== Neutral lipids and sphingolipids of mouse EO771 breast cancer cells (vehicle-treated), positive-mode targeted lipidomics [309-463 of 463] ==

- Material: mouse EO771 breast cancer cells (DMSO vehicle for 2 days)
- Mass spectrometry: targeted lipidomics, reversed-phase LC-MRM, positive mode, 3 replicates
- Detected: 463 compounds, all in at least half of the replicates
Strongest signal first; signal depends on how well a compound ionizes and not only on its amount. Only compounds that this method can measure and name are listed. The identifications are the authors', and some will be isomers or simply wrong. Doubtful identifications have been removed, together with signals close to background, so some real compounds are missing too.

rank	compound	found in
309	TG 16:0_36:5	3/3
310	TG 22:6_30:0	2/3
311	TG 14:0_28:1	3/3
312	DG 16:1_22:6	3/3
313	Cer 18:1;O2/26:0	3/3
314	TG 14:0_38:4	3/3
315	TG 22:5_32:1	3/3
316	TG 18:1_38:6	3/3
317	TG 20:1_32:2	3/3
318	TG 18:2_36:5	3/3
319	TG 20:5_34:0	3/3
320	DG 14:0_22:6	3/3
321	TG 18:1_36:5	3/3
322	TG 16:0_40:7	3/3
323	TG 22:5_30:0	3/3
324	TG 18:3_36:2	3/3
325	TG 18:1_40:6	2/3
326	TG 18:0_28:1	3/3
327	TG 18:2_30:1	3/3
328	TG 16:0_40:4	3/3
329	TG 16:0_38:6	2/3
330	Cer 18:0;O2/14:0	3/3
331	DG 14:0_20:4	3/3
332	TG 14:0_38:5	3/3
333	TG 18:3_32:0	3/3
334	TG 18:2_28:0	3/3
335	TG 18:3_36:4	3/3
336	TG 16:1_38:5	3/3
337	TG 20:5_32:0	3/3
338	TG 20:0_32:2	3/3
339	TG 18:0_36:5	3/3
340	TG 14:0_34:3	3/3
341	TG 18:2_33:1	3/3
342	TG 18:3_34:0	3/3
343	TG 16:1_34:3	3/3
344	TG 17:0_36:3	3/3
345	TG 18:2_35:1	3/3
346	TG 20:4_34:2	3/3
347	TG 22:6_34:2	3/3
348	TG 20:4_30:0	3/3
349	TG 18:3_36:1	3/3
350	TG 16:1_36:4	3/3
351	TG 18:2_31:0	3/3
352	DG 18:1_20:1	3/3
353	TG 20:3_34:2	3/3
354	TG 22:4_34:1	3/3
355	TG 16:1_38:4	3/3
356	TG 18:2_34:3	3/3
357	TG 16:0_26:1	3/3
358	TG 18:2_33:0	3/3
359	TG 18:2_32:2	3/3
360	TG 20:5_34:2	3/3
361	TG 16:0_32:3	3/3
362	TG 18:1_34:4	3/3
363	TG 22:6_30:1	3/3
364	TG 20:5_36:1	3/3
365	TG 20:5_36:2	3/3
366	TG 18:0_34:4	3/3
367	TG 18:0_30:2	3/3
368	TG 18:2_31:1	3/3
369	Cer 18:0;O2/26:1	3/3
370	TG 22:4_34:0	3/3
371	TG 18:2_38:3	3/3
372	TG 18:3_30:0	3/3
373	Cer 18:1;O2/20:1	3/3
374	TG 20:2_36:3	3/3
375	TG 18:3_34:2	3/3
376	TG 20:5_30:0	3/3
377	TG 20:4_38:2	3/3
378	TG 22:5_34:2	3/3
379	TG 22:4_32:0	3/3
380	TG 18:2_35:0	3/3
381	TG 16:0_42:6	3/3
382	DG 18:2_22:6	3/3
383	TG 18:3_36:0	3/3
384	TG 18:3_32:1	3/3
385	TG 20:4_33:1	3/3
386	TG 18:2_35:2	3/3
387	TG 20:1_34:3	3/3
388	Hex2Cer 18:1;O2/18:0	3/3
389	TG 16:0_36:7	2/3
390	TG 22:4_36:2	3/3
391	TG 16:0_34:4	3/3
392	TG 18:1_36:6	3/3
393	TG 22:4_32:1	3/3
394	TG 16:1_36:5	3/3
395	TG 22:4_30:0	3/3
396	TG 14:0_38:6	2/3
397	TG 18:1_32:3	3/3
398	TG 16:1_38:6	3/3
399	TG 20:3_30:1	3/3
400	TG 18:2_29:0	3/3
401	TG 20:1_36:4	3/3
402	TG 22:6_32:2	3/3
403	TG 14:0_32:3	3/3
404	Hex2Cer 18:1;O2/20:0	3/3
405	TG 18:0_32:3	3/3
406	HexCer 18:1;O2/20:1	3/3
407	TG 14:0_36:4	2/3
408	TG 20:4_30:1	3/3
409	TG 14:0_36:5	3/3
410	TG 20:4_28:0	3/3
411	TG 16:1_40:6	3/3
412	TG 20:4_33:0	3/3
413	TG 20:2_32:2	3/3
414	TG 17:0_34:3	3/3
415	TG 20:4_36:3	3/3
416	MG 18:0	3/3
417	TG 17:0_36:4	3/3
418	TG 20:5_36:3	3/3
419	TG 18:0_38:7	3/3
420	TG 18:2_28:1	3/3
421	TG 20:4_33:2	2/3
422	DG 18:2_20:4	2/3
423	TG 18:3_30:1	3/3
424	TG 18:2_26:0	3/3
425	TG 18:2_33:2	3/3
426	TG 18:2_38:4	3/3
427	TG 18:1_28:2	2/3
428	TG 16:1_40:7	3/3
429	TG 18:1_38:7	2/3
430	DG 14:0_18:3	3/3
431	TG 16:0_32:4	2/3
432	TG 14:0_34:4	3/3
433	TG 20:4_32:2	3/3
434	TG 16:1_32:3	2/3
435	DG 16:1_18:3	3/3
436	TG 18:3_33:1	3/3
437	TG 22:5_32:2	2/3
438	TG 20:4_31:0	2/3
439	TG 18:2_38:5	2/3
440	TG 20:4_38:3	2/3
441	TG 18:2_32:3	2/3
442	TG 22:6_36:1	2/3
443	TG 18:3_34:3	2/3
444	TG 20:3_32:2	2/3
445	TG 16:0_34:5	2/3
446	TG 18:2_40:5	2/3
447	TG 20:5_32:2	2/3
448	TG 18:3_38:4	2/3
449	TG 18:2_34:4	2/3
450	TG 18:2_30:2	2/3
451	TG 18:2_39:1	2/3
452	TG 22:4_36:3	2/3
453	TG 20:2_34:3	2/3
454	TG 20:3_34:3	2/3
455	TG 20:4_34:3	2/3
456	Hex2Cer 18:1;O2/26:0	3/3
457	DG 18:2_22:4	3/3
458	Cer 18:0;O2/22:1	3/3
459	DG 18:2_22:5	2/3
460	DG 18:2_18:3	3/3
461	Hex2Cer 18:1;O2/22:1	3/3
462	Cer 18:0;O2/18:1	3/3
463	Cer 18:0;O2/20:1	2/3